== Metabolites in mouse cecal contents after severe ischemic stroke (positive-ion LC-MS) ==

Mice underwent a 90-minute transient middle cerebral artery occlusion, in which a filament blocks the artery feeding much of one hemisphere and is then withdrawn to allow reperfusion. Mice that reached humane endpoints within the first day were classed as stroke-sensitive, and their cecal contents were taken at that point. The contents were profiled by untargeted reverse-phase LC-MS/MS in positive ion mode, which favours amines, amino acids, nucleobases and choline-containing lipids.

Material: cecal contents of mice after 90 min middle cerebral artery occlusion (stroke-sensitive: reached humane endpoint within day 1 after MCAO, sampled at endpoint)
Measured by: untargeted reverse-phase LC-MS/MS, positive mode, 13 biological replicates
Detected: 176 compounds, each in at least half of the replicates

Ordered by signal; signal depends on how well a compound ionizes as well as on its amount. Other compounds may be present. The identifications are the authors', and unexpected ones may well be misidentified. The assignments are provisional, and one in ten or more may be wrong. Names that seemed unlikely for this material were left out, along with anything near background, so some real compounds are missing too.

1. Phenylalanine
2. Glutamic acid
3. Xanthine
4. Valine
5. Nicotinic acid
6. Tyrosine
7. Proline
8. Creatine
9. Choline
10. 7-Ketolithocholic acid
11. Hypoxanthine
12. Citrulline
13. Urocanic acid
14. Lysine
15. 5-Hydroxyindoleacetic acid
16. Leu-Pro
17. Uracil
18. Threonine
19. gamma-Glu-Leu
20. Tryptophan
21. Pipecolic acid
22. 5-Aminopentanoic acid
23. Trigonelline
24. Pyroglutamic acid
25. Thymine
26. Glutamine
27. N-Acetylglucosamine
28. Betaine
29. Adenine
30. Adenosine
31. Carnitine
32. Equol
33. N-Acetylcadaverine
34. Deoxyadenosine
35. LPC 16:0
36. Arginine
37. N6-Acetyllysine
38. Val-Pro
39. Inosine
40. Creatinine
41. Methionine sulfoxide
42. Maltose
43. gamma-Glu-Met
44. Linoleoyl ethanolamide
45. Thiamine
46. gamma-Glu-Glu
47. Guanine
48. N-Acetylornithine
49. 2-Aminoadipic acid
50. 4-Pyridoxic acid
51. Pyridoxal
52. Deoxyguanosine
53. Ala-Pro
54. Indole
55. Gly-Pro
56. N6,N6,N6-Trimethyllysine
57. Stachydrine
58. Glycitein
59. gamma-Glu-Tyr
60. N-Acetylputrescine
61. Riboflavin
62. Stercobilin
63. Ferulic acid
64. Pyridoxine
65. 3'-AMP
66. LPC 18:2
67. Daidzein
68. Cytidine
69. Histidine
70. N-Acetylarginine
71. Imidazolelactic acid
72. Leu-Ala
73. Nicotinamide
74. dAMP
75. Palmitoylethanolamide
76. Ala-Tyr
77. Maltotriose
78. MG 14:0
79. Saccharopine
80. Xanthurenic acid
81. N-Acetyltryptophan
82. Glucosamine
83. Deoxycytidine
84. Histamine
85. Malic acid
86. LPC O-16:0
87. Phenylacetylglycine
88. N-Acetylaspartic acid
89. Spermidine
90. Pyridoxamine
91. LPC O-18:1
92. Gly-Phe
93. 1-Methylxanthine
94. 1-Methylguanine
95. Dihydroferulic acid
96. Gly-Tyr
97. Asparagine
98. CMP
99. Biotin
100. Phytosphingosine
101. LPC 20:4
102. Hippuric acid
103. 1-Methyladenosine
104. N-Acetylphenylalanine
105. Sphinganine
106. Indole-3-acetic acid
107. Ala-Gln
108. LPC 18:1
109. CAR 16:0
110. Ala-Trp
111. GMP
112. LPC 22:6
113. Orotic acid
114. Asp-Phe
115. SPB 18:1;O2
116. 2-Methylbutyrylcarnitine
117. Ornithine
118. 1-Methylnicotinamide
119. Muramic acid
120. LPE 18:0
121. Phenethylamine
122. Tyramine
123. PE O-18:1_22:6
124. Taurodeoxycholic acid
125. Ala-Ile
126. Stearoyl ethanolamide
127. 5-Methyluridine
128. UMP
129. 1-Methylhistidine
130. Phe-Phe
131. 4-Guanidinobutanoic acid
132. Ketoleucine
133. LPC 18:3
134. Trehalose
135. Serotonin
136. N-Acetylleucine
137. dCMP
138. PC O-34:2
139. Fructose 6-phosphate
140. Cadaverine
141. Maltotetraose
142. Glycerol 3-phosphate
143. LPC 17:0
144. S-Adenosylmethionine
145. LPC 20:5
146. PC 18:0_18:1
147. FA 16:1
148. PE 18:0_18:1
149. Ala-Lys
150. PE O-18:1_18:1
151. PC 18:1_18:2
152. PE 18:1_18:1
153. PE O-18:2_20:4
154. PE O-16:1_18:1
155. Spermine
156. PC O-34:1
157. Dihydroorotic acid
158. LPE 20:3
159. PE O-16:1_18:2
160. PC O-36:4
161. Methylmalonic acid
162. Cystine
163. LPC O-18:0
164. Guanidoacetic acid
165. LPE 22:6
166. 2-Hydroxybutyric acid
167. Genistein
168. Formononetin
169. LPE 16:0
170. PC 18:1_18:1
171. Maltopentaose
172. Cholesterol
173. LPC 20:3
174. Phosphoserine
175. N1-Acetylspermine
176. 2-Oxoglutaric acid

Free amino acids such as phenylalanine, glutamate, valine, tyrosine and proline rank high, together with the purine bases xanthine and hypoxanthine, as expected in digesta where protein and nucleic acids are being broken down. Bacterial products such as 7-ketolithocholic acid, 5-aminopentanoic acid, N-acetylcadaverine and stercobilin sit beside diet-derived plant compounds like trigonelline, stachydrine, daidzein and glycitein. These mice were sampled while acutely ill within a day of surgery.